## Lipids identified in mouse heart by positive-mode reversed-phase LC-MS/MS

Male C57BL/6J mice were fed a normal diet or a cholesterol- and cholate-enriched atherogenic diet for 8, 16 or 25 weeks, and their hearts were taken after an overnight fast. Lipid extracts of heart tissue were analysed by positive-mode reversed-phase LC-MS/MS, with all groups considered together. Heart muscle burns fatty acids heavily, importing them into mitochondria as acylcarnitines and storing them as triacylglycerols.

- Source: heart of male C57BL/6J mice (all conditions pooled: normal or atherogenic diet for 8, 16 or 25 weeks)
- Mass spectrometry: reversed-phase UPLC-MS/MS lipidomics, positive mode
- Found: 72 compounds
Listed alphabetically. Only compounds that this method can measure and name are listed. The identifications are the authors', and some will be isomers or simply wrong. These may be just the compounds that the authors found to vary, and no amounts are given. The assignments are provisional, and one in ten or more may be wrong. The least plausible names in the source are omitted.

- CAR 16:0
- CAR 16:1
- CAR 18:0
- CAR 18:1
- CAR 18:2
- CAR 20:0
- CAR 2:0
- Cer 18:1;O2/16:0
- Cer 18:1;O2/20:0
- Cer 18:1;O2/23:0
- Cer 18:1;O2/24:1
- Cer 18:2;O2/20:0
- Cer 18:2;O2/23:0
- DG 34:1
- DG 36:0
- DG 38:3
- DG 38:5
- DG 40:3
- DG 40:6
- GlcCer 18:1;O2/22:0
- GlcCer 18:1;O2/23:0
- LPC 14:0
- LPC 16:0
- LPC 16:1
- LPC 18:1
- LPC 18:2
- LPC 20:1
- LPC 20:2
- LPC 20:4
- LPC 22:4
- LPC 22:5
- LPC O-18:0
- LPE 22:4
- PC 30:0
- PC 32:0
- PC 32:2
- PC 34:0
- PC 36:2
- PC 36:5
- PC 38:1
- PC 38:6
- PC 40:2
- PC 40:4
- PC 40:5
- PC 40:6
- PC 40:7
- PC 40:8
- PC 42:5
- PC 42:6
- PE 34:0
- PE 34:1
- PE 36:1
- PE 36:2
- PE 38:4
- PE 38:6
- PE 40:8
- PE P-18:1/18:1
- SM 18:1;O2/16:0
- SM 18:1;O2/21:0
- SM 18:1;O2/24:0
- SM 18:2;O2/18:0
- SM 18:2;O2/23:0
- TG 42:1
- TG 44:1
- TG 44:2
- TG 46:1
- TG 46:2
- TG 48:3
- TG 56:3
- TG 56:4
- TG 56:7
- TG 58:6

Positive mode favours choline-containing and neutral lipids, so phosphatidylcholines, lysophosphatidylcholines, sphingomyelins, diacylglycerols and triacylglycerols make up much of the list. Long-chain acylcarnitines (for example CAR 16:0 and CAR 18:1) and acetylcarnitine (CAR 2:0) were also found, in keeping with active fatty acid oxidation in cardiac muscle. Identifications are tentative, based on database matching and fragment spectra.